**Whole-blood metabolites of elderly versus young adult humans (HILIC LC-MS, negative mode)**

Venous whole blood was drawn into heparin tubes from elderly adults (around 81 years old) and young adults (around 29 years old). It was quenched at once in cold methanol, filtered to remove proteins and cell debris, and profiled by hydrophilic-interaction LC-MS in negative ion mode. Because whole blood was sampled, the measurements combine plasma with red-cell contents, which hold many metabolites at levels unlike those in plasma.

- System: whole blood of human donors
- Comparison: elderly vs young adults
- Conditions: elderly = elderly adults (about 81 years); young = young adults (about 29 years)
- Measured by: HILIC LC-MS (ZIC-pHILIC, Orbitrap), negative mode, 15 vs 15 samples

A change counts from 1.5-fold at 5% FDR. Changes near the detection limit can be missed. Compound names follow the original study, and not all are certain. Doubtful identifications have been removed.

Of 48 compounds compared, none was higher and 1 lower in “elderly” than in “young”.

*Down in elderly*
- 1,5-Anhydroglucitol: 1.8-fold, 14/15 agree

1,5-Anhydroglucitol is lower in the elderly donors. This diet-derived polyol is reabsorbed in the kidney in competition with glucose, so its blood level falls when blood glucose has recently been high. Glycaemic status, kidney function and medication may differ between the age groups, and any of them could contribute.